Trp-Trp

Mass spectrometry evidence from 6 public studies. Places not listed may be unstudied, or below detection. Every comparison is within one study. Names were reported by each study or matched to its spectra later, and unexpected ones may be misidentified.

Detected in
- jejunal contents (Gallus gallus)	1 study
- colon contents (Mus musculus)	1 study
- feces (Mus musculus)	1 study
- gut contents (Mus musculus)	1 study
- feces (Rattus norvegicus)	1 study

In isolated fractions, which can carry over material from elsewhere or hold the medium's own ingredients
- leaf surface, surface exudates (Lactuca sativa with Escherichia coli)	1 study